# Phenolic compounds in destoned fruits of sweet cherry (Prunus avium) cv. Morellona compared with cv. Crognola, 2016 harvest

Morellona and Crognola are two old Tuscan sweet cherry varieties that are rich in phenolic compounds and grow in the same regional germplasm collection. Whole fruits without stones (flesh and skin) were harvested about 60 days after flowering in 2016. The fruits were freeze-dried, extracted in aqueous methanol and profiled by liquid chromatography–tandem mass spectrometry. The compounds were a short list preselected by the authors as differing among varieties.

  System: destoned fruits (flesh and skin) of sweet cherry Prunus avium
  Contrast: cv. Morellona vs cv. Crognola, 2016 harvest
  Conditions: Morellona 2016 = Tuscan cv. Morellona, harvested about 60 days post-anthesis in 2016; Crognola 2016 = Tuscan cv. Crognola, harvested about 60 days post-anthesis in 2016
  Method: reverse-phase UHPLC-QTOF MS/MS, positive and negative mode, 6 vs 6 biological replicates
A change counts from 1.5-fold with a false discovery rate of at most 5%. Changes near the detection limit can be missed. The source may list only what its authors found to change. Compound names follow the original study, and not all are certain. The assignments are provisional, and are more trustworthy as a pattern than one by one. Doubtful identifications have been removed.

Of 15 compounds tested, none was higher and 5 lower in “Morellona 2016” than in “Crognola 2016”.

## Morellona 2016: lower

| Molecule | Factor | Consistent replicates | q |
| --- | --- | --- | --- |
| Dihydroxyflavanone hexoside | 4.4-fold | 6/6 | 0.0003 |
| Quercetin | 3.9-fold | 6/6 | 0.002 |
| Trihydroxyflavanone | 2.9-fold | 6/6 | 0.001 |
| A-type flavanol tetramer | 2.2-fold | 6/6 | 0.01 |
| B-type flavanol tetramer | 2.1-fold | 6/6 | 0.01 |

In 2016, Morellona fruits had less of the flavanones (a dihydroxyflavanone hexoside and a trihydroxyflavanone), of quercetin and of the flavanol tetramers than Crognola. The balance between these two varieties shifts from year to year, so this comparison reflects a single season.